## Serum metabolites of lactating Valdostana Red Pied dairy cows before dietary oil supplementation

Blood serum was taken from the jugular vein of lactating dairy cows of the Valdostana Red Pied breed before morning milking and feeding, at the start of a feeding trial. The trial compared supplementing the diet with fractionated palm oil or with oil from black soldier fly larvae (Hermetia illucens). These are baseline samples taken before any oil was fed. Metabolites were profiled by reversed-phase liquid chromatography–mass spectrometry in positive ion mode.

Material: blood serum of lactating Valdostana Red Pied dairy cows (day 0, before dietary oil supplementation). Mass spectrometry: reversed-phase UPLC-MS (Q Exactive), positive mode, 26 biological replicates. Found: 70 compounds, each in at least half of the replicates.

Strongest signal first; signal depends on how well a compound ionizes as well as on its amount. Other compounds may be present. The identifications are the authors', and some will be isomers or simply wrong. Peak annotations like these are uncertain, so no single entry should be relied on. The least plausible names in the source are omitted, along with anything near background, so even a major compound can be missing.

* Creatine
* LPC 18:2
* Valine
* PC 18:0_18:2
* Glycocholic acid
* Proline
* Arginine
* Glycodeoxycholic acid
* PC 16:0_18:1
* Methionine
* Carnitine
* Glutamine
* LPC 20:4
* Kynurenine
* PC P-16:0/18:2
* LPC 20:3
* Indole-3-propionic acid
* CAR 2:0
* Pyroglutamic acid
* LPC 14:0
* Pipecolic acid
* Lysine
* Nicotinamide
* N6,N6,N6-Trimethyllysine
* Glutamic acid
* Ureidopropionic acid
* Acetoacetic acid
* Indole-3-acetic acid
* LPC P-16:0
* 3-Methyl-2-oxobutanoic acid
* Glycerophosphocholine
* Ornithine
* Pyridoxamine
* Biotin
* PC 18:0_20:4
* Serine
* Glutaric acid
* Aspartic acid
* PC 16:0_16:0
* Sphingosine
* Xanthurenic acid
* Asparagine
* gamma-Glu-Ile
* SM 18:1;O2/18:0
* Deoxycholic acid
* 4-Guanidinobutanoic acid
* Inosine
* Enterolactone
* LPE P-16:0
* Urocanic acid
* Ala-Pro
* Pro-Hyp
* CAR 3:0
* Retinol
* gamma-Glu-Val
* Cholic acid
* Phenylacetylglycine
* 2-Methylbutyrylcarnitine
* CAR 4:0
* gamma-Glu-Phe
* SM 34:1;O2
* Gluconic acid
* Homovanillic acid
* Fumaric acid
* MG 18:0
* LPC O-18:0
* Cortisol
* Gly-Ile
* gamma-Glu-Tyr
* Palmitoylethanolamide

Creatine, lysophosphatidylcholine 18:2 and valine have the strongest signals, followed by phosphatidylcholines, free amino acids and glycine-conjugated bile acids (glycocholic and glycodeoxycholic acid). Several gut-microbial products are also detected, including indole-3-propionic acid and enterolactone. Signal intensity depends on how readily each compound ionizes, so the ranking is only a rough guide to relative amounts between different compounds.